TG 22:6_30:1

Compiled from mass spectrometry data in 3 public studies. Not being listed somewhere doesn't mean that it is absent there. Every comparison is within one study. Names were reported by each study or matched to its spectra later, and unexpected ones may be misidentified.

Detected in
breast cancer cell lines (Homo sapiens): 1 study
EO771 cells (Mus musculus): 1 study
blubber (Tursiops truncatus): 1 study

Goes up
palmitoleic acid (5 µM, 2 days) vs DMSO — mouse EO771 breast cancer cells — 6.6x (n=3)